## DG 36:0

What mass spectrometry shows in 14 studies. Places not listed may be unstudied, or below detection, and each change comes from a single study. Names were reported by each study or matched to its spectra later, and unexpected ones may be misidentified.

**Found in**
liver (Mus musculus)	2 studies
heart (Mus musculus)	2 studies
skeletal muscle (Homo sapiens)	1 study
heart left ventricle (Homo sapiens)	1 study
neuroblastoma PDX-derived organoid cells (Homo sapiens)	1 study
breast milk (Homo sapiens)	1 study
blood plasma (Homo sapiens)	1 study
OVCAR-8 cells (Homo sapiens)	1 study
gastrocnemius muscle (Mus musculus)	1 study
C2C12 cells (Mus musculus)	1 study
brown adipose tissue (Mus musculus)	1 study
cultured cells (Saccharomyces cerevisiae)	1 study